# AICAR

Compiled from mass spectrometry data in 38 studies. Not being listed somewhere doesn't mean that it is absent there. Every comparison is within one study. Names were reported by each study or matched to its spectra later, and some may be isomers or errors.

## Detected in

- cultured cells (Schizosaccharomyces pombe); 3 studies
- HepG2 cells (Homo sapiens); 2 studies
- breast milk (Homo sapiens); 2 studies
- gastrocnemius muscle (Mus musculus); 2 studies
- liver (Mus musculus); 2 studies
- quadriceps muscle (Mus musculus); 2 studies
- brain (Mus musculus); 2 studies
- mycelium (Aspergillus fumigatus); 1 study
- milk (Bos taurus); 1 study
- cultured cells (Caulobacter vibrioides); 1 study
- cultured cells (Escherichia coli); 1 study
- lung (Gallus gallus); 1 study
- lung (Gallus gallus with Avian orthoavulavirus 1); 1 study
- NCI-H28 cells (Homo sapiens); 1 study
- H1792 cells (Homo sapiens); 1 study
- colostrum (Homo sapiens); 1 study
- patient-derived xenograft tumor (Homo sapiens with Mus musculus); 1 study
- SCC13 cells (Homo sapiens); 1 study
- MCF-7 cells (Homo sapiens); 1 study
- activated T cells (Homo sapiens); 1 study
- glioblastoma xenograft (Homo sapiens with Mus musculus); 1 study
- blood plasma (Homo sapiens); 1 study
- B16 cells (Mus musculus); 1 study
- lung (Mus musculus); 1 study
- skeletal muscle (Mus musculus); 1 study
- bone marrow-derived macrophages (Mus musculus); 1 study
- cerebral cortex (Mus musculus); 1 study
- striatum (Mus musculus); 1 study
- heart (Mus musculus); 1 study
- cultured cells (Prochlorococcus marinus); 1 study
- cultured cells (Roseovarius nubinhibens); 1 study
- cultured cells (Saccharomyces cerevisiae); 1 study
- cultured cells (Sulfitobacter sp.); 1 study

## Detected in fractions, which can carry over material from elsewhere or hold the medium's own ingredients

- third-stage larva, culture medium (Anisakis pegreffii); 1 study

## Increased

- 10 mM lactic acid vs control medium (12 days) — human T cells expanded in culture from peripheral blood mononuclear cells after anti-CD3/CD28 activation — 1.8× (n=4)
- fumarate vs glucose as carbon source — Escherichia coli K-12 cells grown in shake flasks — 5.1× (n=3)
- succinate vs glucose as carbon source — Escherichia coli K-12 cells grown in shake flasks — 2.7× (n=3)
- ERRα knockout vs wild type — hearts of 15-week-old male FVB mice — 4.2× (n=8)
- ErbB2 knock-in plus ERRα knockout vs wild type — hearts of 15-week-old male FVB mice — 6.4× (n=8)
- ErbB2 knock-in plus ERRα knockout vs ErbB2 knock-in alone — hearts of 15-week-old male FVB mice — 4.2× (n=8)
- yogurt (fermented) vs non-fermented milk — lyophilized dairy products made from cow's milk — 9.3× (n=5)

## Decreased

- DFMO vs untreated — mouse B16 melanoma cells — 4.2× (n=7)
- stationary phase (3 d) vs exponential phase, on glucose — Escherichia coli K-12 cells grown in shake flasks — 8.8× (n=3)
- 15 min nitrogen starvation vs before starvation — wild-type Schizosaccharomyces pombe 972 h- cells grown in EMM2 medium — 7.2× (n=3)